Title: Serum metabolite levels across saline, LPS and LPS plus Artemisia argyi extract groups in mice, positive-mode LC-MS

Male C57BL/6 mice drank plain water or water with a low, mid or high dose of aqueous Artemisia argyi extract for 28 days. All except saline controls then received intratracheal lipopolysaccharide (LPS) to induce acute lung injury, and serum was taken 8 hours later. Annotations are putative, from untargeted database matching.

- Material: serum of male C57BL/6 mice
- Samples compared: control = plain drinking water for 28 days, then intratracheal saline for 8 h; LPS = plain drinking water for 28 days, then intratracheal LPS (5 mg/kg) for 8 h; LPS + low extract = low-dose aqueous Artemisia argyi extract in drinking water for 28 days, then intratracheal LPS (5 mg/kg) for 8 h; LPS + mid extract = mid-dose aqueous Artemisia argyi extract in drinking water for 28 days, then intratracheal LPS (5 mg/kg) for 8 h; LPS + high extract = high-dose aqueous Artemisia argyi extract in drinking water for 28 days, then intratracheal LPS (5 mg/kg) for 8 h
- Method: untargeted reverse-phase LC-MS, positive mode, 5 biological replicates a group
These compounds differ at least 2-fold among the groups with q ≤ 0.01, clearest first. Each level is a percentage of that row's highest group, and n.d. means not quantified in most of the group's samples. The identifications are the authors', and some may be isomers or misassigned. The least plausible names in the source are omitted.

- Genistein	control = 100, LPS = 5, LPS + low extract = 6, LPS + mid extract = 11, LPS + high extract = 6
- Indole-3-propionic acid	control = 100, LPS = 5, LPS + low extract = 10, LPS + mid extract = 23, LPS + high extract = 22
- Carnitine	control = 100, LPS = 35, LPS + low extract = 32, LPS + mid extract = 52, LPS + high extract = 21
- CAR 3:0	control = 100, LPS = 42, LPS + low extract = 40, LPS + mid extract = 59, LPS + high extract = 27
- LPC 22:4	control = 100, LPS = 29, LPS + low extract = 61, LPS + mid extract = 60, LPS + high extract = 23
- Biliverdin	control = 100, LPS = 18, LPS + low extract = 30, LPS + mid extract = 35, LPS + high extract = 65
- CAR 12:1	control = 19, LPS = 46, LPS + low extract = 72, LPS + mid extract = 43, LPS + high extract = 100
- CAR 14:2	control = 21, LPS = 59, LPS + low extract = 78, LPS + mid extract = 60, LPS + high extract = 100
- CAR 4:0;OH	control = 24, LPS = 74, LPS + low extract = 91, LPS + mid extract = 64, LPS + high extract = 100
- Serotonin	control = 100, LPS = 35, LPS + low extract = 71, LPS + mid extract = 82, LPS + high extract = 94
- Citrulline	control = 100, LPS = 47, LPS + low extract = 36, LPS + mid extract = 63, LPS + high extract = 44
- Ornithine	control = 100, LPS = 49, LPS + low extract = 38, LPS + mid extract = 41, LPS + high extract = 46
- N1-Acetylspermidine	control = 33, LPS = 100, LPS + low extract = 92, LPS + mid extract = 61, LPS + high extract = 49
- CAR 18:2	control = 35, LPS = 75, LPS + low extract = 75, LPS + mid extract = 64, LPS + high extract = 100
- Deoxyuridine	control = 41, LPS = 100, LPS + low extract = 72, LPS + mid extract = 77, LPS + high extract = 63
- Deoxycarnitine	control = 100, LPS = 65, LPS + low extract = 83, LPS + mid extract = 75, LPS + high extract = 40
- CAR 18:1	control = 39, LPS = 80, LPS + low extract = 79, LPS + mid extract = 53, LPS + high extract = 100
- Indole-3-acetic acid	control = 100, LPS = 39, LPS + low extract = 51, LPS + mid extract = 64, LPS + high extract = 66
- CAR 6:0	control = 39, LPS = 80, LPS + low extract = 100, LPS + mid extract = 78, LPS + high extract = 98
- PC 14:0_18:1	control = 65, LPS = 93, LPS + low extract = 55, LPS + mid extract = 40, LPS + high extract = 100
- CAR 8:0	control = 43, LPS = 54, LPS + low extract = 91, LPS + mid extract = 75, LPS + high extract = 100
- CAR 16:0	control = 41, LPS = 90, LPS + low extract = 71, LPS + mid extract = 59, LPS + high extract = 100
- 2-Aminobutyric acid	control = 43, LPS = 86, LPS + low extract = 71, LPS + mid extract = 57, LPS + high extract = 100
- LPC 20:3	control = 100, LPS = 45, LPS + low extract = 53, LPS + mid extract = 64, LPS + high extract = 49

Long-chain acylcarnitines such as CAR 16:0, CAR 18:1 and CAR 14:2 are lowest in saline controls and highest in the high-extract group. The microbial tryptophan product indole-3-propionic acid and the dietary isoflavone genistein peak in controls and are much lower in every LPS-treated group. Free carnitine and CAR 3:0 are also highest in controls.